## TG 22:4_34:2

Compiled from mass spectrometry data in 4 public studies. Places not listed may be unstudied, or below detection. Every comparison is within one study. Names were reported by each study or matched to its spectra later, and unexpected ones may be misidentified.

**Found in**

N/TERT-1 cells (Homo sapiens) — 1 study
blood serum (Homo sapiens) — 1 study
blood plasma (Homo sapiens) — 1 study
breast cancer cell lines (Homo sapiens) — 1 study

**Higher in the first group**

EDTA blood plasma of adults; acute COVID-19 (at hospital admission) vs healthy controls: 1.6× (n=28)
serum of hospitalized COVID-19 patients; moderate vs mild COVID-19: 1.6× (n=16)